Metabolite levels across a human fecal inoculum and three colon compartments of a SHIME fermenter (positive-mode LC-MS)

A fecal slurry from one donor with no recent antibiotic use was used to seed a SHIME in vitro gut model. In the model, feed containing polysaccharides, yeast extract, peptone, mucin, pancreatic juice and ox bile flows from an acidic ascending colon vessel through a transverse colon vessel to a near-neutral descending colon vessel. The inoculum and cell-free supernatants from each colon vessel, sampled over 22 days, were profiled by untargeted reversed-phase LC-MS in positive ion mode.

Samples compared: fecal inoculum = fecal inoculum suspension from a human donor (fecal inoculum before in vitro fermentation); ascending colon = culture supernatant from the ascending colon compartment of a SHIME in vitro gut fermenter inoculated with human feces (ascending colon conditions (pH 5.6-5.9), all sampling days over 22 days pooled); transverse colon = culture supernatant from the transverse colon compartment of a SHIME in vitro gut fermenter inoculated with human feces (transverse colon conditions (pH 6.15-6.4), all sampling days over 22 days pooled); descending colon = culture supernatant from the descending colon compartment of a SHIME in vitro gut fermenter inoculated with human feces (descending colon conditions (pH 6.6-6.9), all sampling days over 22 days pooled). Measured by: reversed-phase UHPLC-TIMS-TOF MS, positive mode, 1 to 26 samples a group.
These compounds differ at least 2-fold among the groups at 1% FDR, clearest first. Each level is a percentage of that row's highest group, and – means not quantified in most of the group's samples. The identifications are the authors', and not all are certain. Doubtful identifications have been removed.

  Choline  fecal inoculum = <1, ascending colon = 100, transverse colon = <1, descending colon = <1
  Pyroglutamic acid  fecal inoculum = 4, ascending colon = 100, transverse colon = 3, descending colon = 2
  Cyclo(Pro-Tyr)  fecal inoculum = 3, ascending colon = 88, transverse colon = 97, descending colon = 100
  N1-Acetylspermidine  fecal inoculum = <1, ascending colon = 37, transverse colon = 100, descending colon = <1
  Riboflavin  fecal inoculum = 28, ascending colon = 100, transverse colon = 8, descending colon = 5
  Cyclo(Pro-Val)  fecal inoculum = 10, ascending colon = 94, transverse colon = 94, descending colon = 100
  Phenylalanine  fecal inoculum = 26, ascending colon = 100, transverse colon = 69, descending colon = 5
  LPC 18:0  fecal inoculum = 7, ascending colon = 100, transverse colon = 19, descending colon = 15
  N-Acetylcadaverine  fecal inoculum = 27, ascending colon = 18, transverse colon = 100, descending colon = 91
  Leucine  fecal inoculum = 51, ascending colon = 100, transverse colon = 15, descending colon = 8
  12-Ketolithocholic acid  fecal inoculum = 100, ascending colon = 5, transverse colon = 86, descending colon = 78
  LPC 16:0  fecal inoculum = 21, ascending colon = 100, transverse colon = 51, descending colon = 51
  Indolelactic acid  fecal inoculum = 38, ascending colon = 100, transverse colon = 61, descending colon = 43

Choline, pyroglutamic acid and riboflavin peak in the ascending colon and fall to 8% of that level or less downstream, which fits feed-derived nutrients being used up as material moves along the vessels. N1-acetylspermidine peaks in the transverse colon. The keto bile acid annotated as 12-ketolithocholic acid is high in the inoculum and the two later vessels but low in the ascending colon. Each vessel's 26 samples are repeated time points from two parallel units seeded with one donor's feces.